== Met-Glu ==

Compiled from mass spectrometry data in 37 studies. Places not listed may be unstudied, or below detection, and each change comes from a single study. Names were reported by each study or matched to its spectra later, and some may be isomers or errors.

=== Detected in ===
  blood serum (Mus musculus) — 3 studies
  cecal contents (Gallus gallus) — 2 studies
  feces (Mus musculus) — 2 studies
  intestinal contents (Acrossocheilus fasciatus) — 1 study
  salivary gland (Aedes aegypti) — 1 study
  body wall (Apostichopus japonicus) — 1 study
  fruiting body (Auricularia heimuer) — 1 study
  rumen fluid (Bos taurus) — 1 study
  whole organism (Caenorhabditis elegans) — 1 study
  intestine (Ctenopharyngodon idella) — 1 study
  brain (Eleutheronema tetradactylum) — 1 study
  liver (Eleutheronema tetradactylum) — 1 study
  jejunal contents (Gallus gallus) — 1 study
  HepG2 cells (Homo sapiens) — 1 study
  blood plasma (Homo sapiens) — 1 study
  AGS cells (Homo sapiens) — 1 study
  feces (Homo sapiens) — 1 study
  A2780/DDP cells (Homo sapiens) — 1 study
  colorectum (Homo sapiens) — 1 study
  intestinal contents (Micropterus salmoides) — 1 study
  colon contents (Mus musculus) — 1 study
  feces (Mus musculus with Rhizopus microsporus) — 1 study
  hepatocellular carcinoma (Mus musculus) — 1 study
  liver (Mus musculus) — 1 study
  colonic contents (Mus musculus) — 1 study
  liver (Silurus meridionalis) — 1 study
  intestinal contents (Siniperca chuatsi) — 1 study
  cultured cells (Streptomyces coelicolor) — 1 study
  mycelium (Verticillium dahliae) — 1 study

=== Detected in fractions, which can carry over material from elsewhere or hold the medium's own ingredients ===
  cultured cells, culture medium (Pseudarthrobacter oxydans) — 2 studies
  cell suspension culture, soluble fraction (Arabidopsis thaliana) — 1 study
  cultured cells, culture medium (Enterococcus faecium) — 1 study
  cultured cells, culture medium (Rhizopus microsporus) — 1 study

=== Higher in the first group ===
  human Hep-G2 hepatoblastoma cells | antimycin A (2 h) vs DMSO vehicle | 3.6× (n=4)

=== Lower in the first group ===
  cisplatin-resistant human A2780/DDP ovarian cancer cells | cisplatin (10 µM, 24 h) vs control | 4× (n=3)